Root metabolites of Peucedanum praeruptorum at flowering versus the vegetative stage

The root of Peucedanum praeruptorum is the medicinal part of this Apiaceae herb and accumulates coumarins. Roots of garden-grown plants collected during flowering were compared with roots collected before flowering, using untargeted liquid chromatography–mass spectrometry of methanol extracts in positive ion mode. The plants were sampled at different times of year, so stage and season cannot be separated.

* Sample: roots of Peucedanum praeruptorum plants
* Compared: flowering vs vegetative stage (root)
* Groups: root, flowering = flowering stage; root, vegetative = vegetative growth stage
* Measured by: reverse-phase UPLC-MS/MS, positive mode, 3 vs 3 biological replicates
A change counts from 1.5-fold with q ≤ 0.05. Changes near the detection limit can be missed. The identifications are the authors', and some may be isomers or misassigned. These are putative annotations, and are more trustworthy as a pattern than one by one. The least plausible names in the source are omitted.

Of 38 compounds tested, 3 were higher and 8 lower in “root, flowering” than in “root, vegetative”.

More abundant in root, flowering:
* Peucedanol [7.4×]
* Bergapten [6.7×]
* alpha-Linolenic acid [2.7×]

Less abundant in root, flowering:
* FMN [5.3×]
* Spermidine [4×]
* Arginine [3.5×]
* Rutin [3.1×]
* Guanine [2.8×]
* Adenosine [2.4×]
* 4-Hydroxycinnamic acid [2.4×]
* Adenine [2.4×]

The coumarins peucedanol and bergapten are higher in flowering-stage roots. FMN, spermidine, arginine, adenosine and the purine bases adenine and guanine are lower. A similar shift is seen in stems and leaves at the later stages, consistent with a plant-wide change between collection times.